Title: 4-Vinylguaiacol sulfate

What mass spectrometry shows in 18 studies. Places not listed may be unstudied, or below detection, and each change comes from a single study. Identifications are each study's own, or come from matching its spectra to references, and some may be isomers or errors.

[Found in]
  blood plasma (Homo sapiens) [8 studies]
  blood serum (Homo sapiens) [5 studies]
  urine (Homo sapiens) [3 studies]
  blood serum (Mus musculus) [2 studies]
  blood plasma (Mus musculus) [1 study]

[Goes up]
  ultra-processed diet vs unprocessed diet (2 weeks each, crossover), in fasting blood plasma of adults in an inpatient feeding trial: 3.4x (n=20)
  ultra-processed diet vs unprocessed diet (2 weeks each, crossover), in urine (spot and 24-h) of adults in an inpatient feeding trial: 12x (n=20)

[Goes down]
  acute GvHD onset vs no GvHD, both after allogeneic stem cell transplant, in EDTA blood plasma of adults: 7.7x (n=12)
  transplant recipients at acute GvHD onset vs healthy sibling donors, in EDTA blood plasma of adults: 14x (n=12)
  calorie restriction (fasted overnight) vs ad libitum feeding (not fasted), in blood serum of 87-week-old female C57BL/6J mice: 1.6x (n=8)